# PS 42:2

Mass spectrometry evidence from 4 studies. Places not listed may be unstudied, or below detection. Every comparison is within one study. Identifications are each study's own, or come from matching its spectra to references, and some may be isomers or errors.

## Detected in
- foreskin fibroblasts (Homo sapiens); 1 study
- esophageal squamous cell carcinoma cells (Homo sapiens); 1 study
- ovary (Mytilus edulis); 1 study
- testis (Mytilus edulis); 1 study
- leaf (Solanum lycopersicum); 1 study